# Skeletonema marinoi polar metabolites after 96 h at raised salinity (50 vs 35 PSU)

Skeletonema marinoi cultures were shifted from 35 to 50 PSU by adding NaCl-enriched artificial seawater, while controls received normal medium; cells were harvested 96 h after the shift. Higher salinities were not tolerated by this strain. Polar metabolites were analysed by hydrophilic interaction liquid chromatography-mass spectrometry.

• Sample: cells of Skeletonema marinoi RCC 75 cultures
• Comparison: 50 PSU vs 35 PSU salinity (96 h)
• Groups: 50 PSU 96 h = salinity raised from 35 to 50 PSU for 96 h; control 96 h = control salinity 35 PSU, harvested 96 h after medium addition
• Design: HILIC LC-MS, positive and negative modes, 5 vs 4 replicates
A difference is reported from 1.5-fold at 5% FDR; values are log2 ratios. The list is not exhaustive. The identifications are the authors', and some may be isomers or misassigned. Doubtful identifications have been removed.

Of 15 compounds tested, 3 were higher and 1 lower in “50 PSU 96 h” than in “control 96 h”.

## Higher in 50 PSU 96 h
• Proline  +3.2, 5/5 agree, q=1e-06
• Cysteinolic acid  +1.8, 5/5 agree, q=0.0005
• Dimethylsulfoniopropionate  +0.7, 5/5 agree, q=0.0005

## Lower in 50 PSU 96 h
• Leucine  -1.2, 5/5 agree, q=6e-05

After four days fewer compounds pass the test: proline remains about nine-fold higher, with cysteinolic acid and DMSP also elevated, while leucine falls 2.2-fold.